PE 18:0_22:5

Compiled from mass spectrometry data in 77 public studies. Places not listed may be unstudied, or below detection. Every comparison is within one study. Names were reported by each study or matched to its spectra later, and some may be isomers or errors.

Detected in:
* liver (Mus musculus)	8 studies
* blood serum (Homo sapiens)	7 studies
* heart (Mus musculus)	5 studies
* brain (Mus musculus)	3 studies
* blood plasma (Homo sapiens)	2 studies
* blood serum (Mus musculus)	2 studies
* coelomic fluid (Azumapecten farreri)	1 study
* lung (Canis lupus familiaris)	1 study
* lung (Canis lupus familiaris with Toxocara canis)	1 study
* blood serum (Capra hircus)	1 study
* uterus (Capra hircus)	1 study
* CHO-K1 cells (Cricetulus griseus)	1 study
* kidney marrow (Danio rerio)	1 study
* HCT116 cells (Homo sapiens)	1 study
* HCCLM3 cells (Homo sapiens)	1 study
* iPSC-derived brain organoids (Homo sapiens)	1 study
* colorectal tumor (Homo sapiens)	1 study
* breast cancer xenograft (Homo sapiens with Mus musculus)	1 study
* breast cancer xenograft (Homo sapiens with Mus musculus with Gallus gallus)	1 study
* LIM1215 cells (Homo sapiens)	1 study
* NCI-H460 cells (Homo sapiens)	1 study
* HEC-1-B cells (Homo sapiens)	1 study
* breast milk (Homo sapiens)	1 study
* N/TERT-1 cells (Homo sapiens)	1 study
* 786-O xenograft tumor (Homo sapiens with Mus musculus)	1 study
* SH-SY5Y cells (Homo sapiens)	1 study
* gingiva (Homo sapiens)	1 study
* meningioma (Homo sapiens)	1 study
* HepG2 cells (Homo sapiens)	1 study
* OVCAR-8 cells (Homo sapiens)	1 study
* 786-O cells (Homo sapiens)	1 study
* corpus callosum (Homo sapiens)	1 study
* PANC-1 cells (Homo sapiens)	1 study
* SW1990 cells (Homo sapiens)	1 study
* breast cancer cell lines (Homo sapiens)	1 study
* gastrocnemius muscle (Mus musculus)	1 study
* striatum (Mus musculus)	1 study
* EO771 cells (Mus musculus)	1 study
* cancer-associated adipocytes (Mus musculus)	1 study
* BV-2 cells (Mus musculus)	1 study
* skin wound (Mus musculus)	1 study
* skin (Mus musculus)	1 study
* inguinal white adipose tissue (Mus musculus)	1 study
* colon (Mus musculus)	1 study
* C2C12 cells (Mus musculus)	1 study
* milk (Mus musculus)	1 study
* subcutaneous adipose tissue (Mus musculus)	1 study
* CD8-positive T cells (Mus musculus)	1 study
* kidney (Mus musculus)	1 study
* testis (Mus musculus)	1 study
* megakaryocytes (Mus musculus)	1 study
* cerebral cortex (Mus musculus)	1 study
* retina (Mus musculus)	1 study
* skeletal muscle satellite cells (Ovis aries)	1 study
* blood serum (Rattus norvegicus)	1 study
* liver (Rattus norvegicus)	1 study
* cardiomyocytes (Rattus norvegicus)	1 study
* backfat (Sus scrofa)	1 study
* liver (Sus scrofa)	1 study
* blood serum (Sus scrofa)	1 study
* blubber (Tursiops truncatus)	1 study

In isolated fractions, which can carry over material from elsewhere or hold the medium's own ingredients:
* Huh7 cells, Golgi apparatus (Homo sapiens)	1 study

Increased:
* traumatic ONFH stage I/II vs healthy controls, in blood plasma of adult humans: 2.8x (n=13)
* traumatic ONFH stage III/IV vs healthy controls, in blood plasma of adult humans: 2.6x (n=32)
* fatal vs asymptomatic COVID-19, in serum of adult COVID-19 patients without major comorbidities: 2.3x (n=16)
* hepatocyte PGC-1α4 overexpression vs Alb-Cre control, females on MASLD diet, in liver of female mice fed a high-fat, high-fructose, cholesterol-rich diet: 1.9x (n=10)
* day 7 thrombopoietin culture vs freshly isolated day 0, in megakaryocytes from bone marrow of C57BL/6J mice: 2.1x (n=3)

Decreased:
* high-fat diet vs normal control chow, in kidneys of 8-month-old female C57BL/6J mice: 2.1x (n=3)
* FSG67 vs DMSO vehicle, both 7 days with thrombopoietin, in megakaryocytes from bone marrow of C57BL/6J mice: 2.9x (n=3)